## Effect of IFN-γ priming on LPS-stimulated mouse bone marrow-derived macrophage metabolites (negative mode)

Mouse bone marrow-derived macrophages were stimulated with LPS for 6 h, with or without overnight IFN-γ priming beforehand. The comparison shows how priming changes the metabolic response to LPS. IFN-γ signals through STAT1 and enhances inflammatory gene expression. Metabolites were measured by HILIC LC-MS in negative ion mode.

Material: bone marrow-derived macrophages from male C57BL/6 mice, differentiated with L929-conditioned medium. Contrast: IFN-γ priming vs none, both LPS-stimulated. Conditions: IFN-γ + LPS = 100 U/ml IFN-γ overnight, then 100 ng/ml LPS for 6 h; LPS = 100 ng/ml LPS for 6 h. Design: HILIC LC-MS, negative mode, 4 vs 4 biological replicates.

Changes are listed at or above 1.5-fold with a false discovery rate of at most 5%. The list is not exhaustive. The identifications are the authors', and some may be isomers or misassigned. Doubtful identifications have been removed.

Of 28 compounds compared, 5 were higher and 1 lower in “IFN-γ + LPS” than in “LPS”.

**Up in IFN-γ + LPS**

| name | fold change |
| --- | --- |
| Carbamoylaspartic acid | 3.5-fold |
| Itaconic acid | 2.3-fold |
| UDP-N-acetylglucosamine | 1.6-fold |
| 3-Phosphoglyceric acid | 1.6-fold |
| Glucosamine 6-phosphate | 1.5-fold |

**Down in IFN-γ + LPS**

| metabolite | fold change |
| --- | --- |
| Uridine | 5.7-fold |

Uridine falls sharply with priming, while carbamoylaspartate, an early intermediate of pyrimidine synthesis, rises. Itaconate is further increased in primed cells, and so are the hexosamine-pathway metabolites glucosamine 6-phosphate and UDP-N-acetylglucosamine.